== DG 34:2 ==

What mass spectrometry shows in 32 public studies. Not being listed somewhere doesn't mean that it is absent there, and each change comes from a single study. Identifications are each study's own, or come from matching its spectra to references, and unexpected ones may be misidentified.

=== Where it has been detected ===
  blood plasma (Homo sapiens); 3 studies
  liver (Mus musculus); 3 studies
  blood serum (Homo sapiens); 2 studies
  seedling (Arabidopsis thaliana); 1 study
  seed (Chenopodium album); 1 study
  seed (Chenopodium formosanum); 1 study
  seed (Chenopodium quinoa); 1 study
  blood (Homo sapiens); 1 study
  skeletal muscle (Homo sapiens); 1 study
  heart left ventricle (Homo sapiens); 1 study
  breast cancer cell lines (Homo sapiens); 1 study
  neuroblastoma PDX-derived organoid cells (Homo sapiens); 1 study
  breast milk (Homo sapiens); 1 study
  gingiva (Homo sapiens); 1 study
  THP-1 macrophages (Homo sapiens); 1 study
  OVCAR-8 cells (Homo sapiens); 1 study
  gastrocnemius muscle (Mus musculus); 1 study
  C2C12 cells (Mus musculus); 1 study
  heart (Mus musculus); 1 study
  inner ear (Mus musculus); 1 study
  brown adipose tissue (Mus musculus); 1 study
  blood plasma (Mus musculus); 1 study
  cultured cells (Pseudomonas aeruginosa); 1 study
  cultured cells (Saccharomyces cerevisiae); 1 study
  cultured cells (Schizosaccharomyces pombe); 1 study
  blood serum (Sus scrofa); 1 study
  leaf (Zea mays); 1 study

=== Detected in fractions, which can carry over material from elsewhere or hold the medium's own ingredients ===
  BV-2 cells, culture medium (Mus musculus); 1 study
  brain, synaptic junctions (Mus musculus); 1 study
  hepatocytes, lipid droplets (Mus musculus); 1 study

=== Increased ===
  hepatocyte PGC-1α4 overexpression vs Alb-Cre control, females on MASLD diet, in liver of female mice fed a high-fat, high-fructose, cholesterol-rich diet: 1.7× (n=10)
  hepatocyte PGC-1α4 overexpression vs Alb-Cre control, males on MASLD diet, in liver of male mice fed a high-fat, high-fructose, cholesterol-rich diet: 1.5× (n=11)
  MMD knockout (empty vector) vs non-targeting control, in human OVCAR-8 ovarian carcinoma cells: 1.5× (n=3)